## Lipids and acylcarnitines in capillary blood plasma of rhesus macaques during Plasmodium knowlesi infection

Two rhesus macaques were infected intravenously with Plasmodium knowlesi sporozoites, a monkey malaria parasite that also infects humans, and followed through primary infection until necropsy. Ear-prick capillary blood was taken every other day, and its plasma was measured with a targeted kit that quantifies phosphatidylcholines, lysophosphatidylcholines, sphingomyelins and acylcarnitines by flow-injection tandem mass spectrometry. The samples from all days are combined here, so they span pre-patent, patent and, in one animal, drug-suppressed stages; that animal received a subcurative dose of the antimalarial artemether.

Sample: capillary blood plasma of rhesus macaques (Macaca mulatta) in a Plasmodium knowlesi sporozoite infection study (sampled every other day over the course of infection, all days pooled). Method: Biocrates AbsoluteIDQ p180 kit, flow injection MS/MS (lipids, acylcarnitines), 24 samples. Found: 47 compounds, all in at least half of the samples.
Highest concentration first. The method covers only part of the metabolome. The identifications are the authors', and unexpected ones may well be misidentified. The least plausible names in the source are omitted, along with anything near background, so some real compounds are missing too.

PC 34:2; PC 36:2; PC 34:1; PC 36:4; PC 36:3; PC 38:4; LPC 16:0; PC 36:1; LPC 18:2; PC 38:6; PC 40:6; PC 38:3; Carnitine; PC 38:5; LPC 18:1; PC O-36:2; PC O-38:5; PC O-38:4; PC 40:5; PC O-36:4; PC 34:3; PC 36:5; PC 32:0; PC O-36:5; PC O-34:2; PC O-38:6; PC O-36:3; PC 32:1.
PC O-34:1; CAR 2:0; PC O-36:1; PC 40:4; LPC 20:4; PC 36:0; PC 30:0; PC 32:2; PC O-32:1; LPC 20:3; LPC 17:0; LPC 16:1; PC O-34:0; CAR 3:0; PC 34:4; CAR 5:0; CAR 16:0; CAR 18:0; CAR 18:2.

Diacyl phosphatidylcholines with 34:2 and 36:2 fatty acyl sums lead the list, followed by PC 34:1 and PCs with polyunsaturated chains. LPC 16:0 and LPC 18:2 are the main lysophospholipids, and free carnitine and acetylcarnitine are the leading carnitine species. Because days across the whole infection are combined, this is an average over changing disease states. The 24 samples are repeated draws from only two animals, not independent individuals.